Liver acylcarnitines in high-fat high-sucrose-fed versus chow-fed male mice at 8 months

Male C57BL/6J mice were fed either a high-fat high-sucrose diet or standard chow from 4 weeks of age, with 1 mM sodium chloride in the drinking water. At 8 months of age the left lateral liver lobe was sampled. The high-fat diet leads to obesity and steatotic liver disease. Acylcarnitines, the carnitine esters through which acyl groups enter mitochondria for oxidation, were measured by targeted LC-MS/MS.

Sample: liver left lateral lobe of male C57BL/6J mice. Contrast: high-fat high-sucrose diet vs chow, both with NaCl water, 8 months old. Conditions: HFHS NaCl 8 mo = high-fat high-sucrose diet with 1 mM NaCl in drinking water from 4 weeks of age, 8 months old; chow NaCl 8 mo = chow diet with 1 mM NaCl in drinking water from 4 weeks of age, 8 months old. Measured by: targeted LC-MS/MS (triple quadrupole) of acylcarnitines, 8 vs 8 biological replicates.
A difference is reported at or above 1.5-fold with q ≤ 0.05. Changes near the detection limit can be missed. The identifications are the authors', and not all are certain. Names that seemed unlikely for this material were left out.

Of 32 compounds compared, none was higher and 3 lower in “HFHS NaCl 8 mo” than in “chow NaCl 8 mo”.

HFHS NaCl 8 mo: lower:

| Metabolite | Factor | q |
| --- | --- | --- |
| CAR 10:1 | 4.3-fold | 0.0008 |
| CAR 20:4 | 3-fold | 0.02 |
| CAR 3:0 | 1.9-fold | 0.05 |

Decenoylcarnitine, arachidonoylcarnitine and propionylcarnitine are all lower in the high-fat high-sucrose livers. The same shift appears in high-fat high-sucrose-fed mice at 4 months with either drinking water, so it tracks the diet. By 12 months chow-fed livers show much of it too, and arachidonoylcarnitine is no longer lower with the high-fat diet. Decenoylcarnitine also falls somewhat with age in chow-fed mice.